**Spent culture medium of residual versus never-induced mouse mammary organoids**

Mammary organoids from mice with doxycycline-inducible MYC and Neu (HER2) transgenes were induced and then withdrawn from doxycycline, leaving regressed residual cells that model minimal residual disease. Spent serum-free medium from these cultures was compared with medium from never-induced organoids by targeted GC-MS. Lower levels of a medium component indicate greater uptake, and higher levels indicate greater release.

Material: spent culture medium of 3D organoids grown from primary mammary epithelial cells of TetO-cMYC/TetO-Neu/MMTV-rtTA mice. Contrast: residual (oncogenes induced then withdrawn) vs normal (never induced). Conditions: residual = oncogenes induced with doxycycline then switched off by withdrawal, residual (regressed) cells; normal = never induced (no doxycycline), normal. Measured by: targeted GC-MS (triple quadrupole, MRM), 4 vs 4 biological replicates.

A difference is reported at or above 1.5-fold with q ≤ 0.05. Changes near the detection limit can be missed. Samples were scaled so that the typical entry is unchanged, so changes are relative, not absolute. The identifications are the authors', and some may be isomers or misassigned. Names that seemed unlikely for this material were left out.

Of 29 compounds compared, 6 were higher and 3 lower in “residual” than in “normal”.

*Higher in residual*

| Compound | Fold | Replicates agreeing |
| --- | --- | --- |
| Lactic acid | 3.8× | 4/4 |
| Ornithine | 2.5× | 4/4 |
| Urea | 2.4× | 4/4 |
| Putrescine | 2.2× | 4/4 |
| Proline | 1.8× | 4/4 |
| Glycerol | 1.7× | 4/4 |

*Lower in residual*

| Compound | Fold | Replicates agreeing |
| --- | --- | --- |
| Glucose | 8× | 4/4 |
| Aspartic acid | 3.4× | 4/4 |
| Serine | 1.6× | 4/4 |

Glucose is 8.0-fold lower and lactic acid is 3.8-fold higher in medium from residual organoids, pointing to increased glycolytic output despite the cells no longer proliferating. Ornithine, urea and putrescine are also higher, which points to altered urea cycle and polyamine metabolism. These values reflect net exchange with the medium at one time point.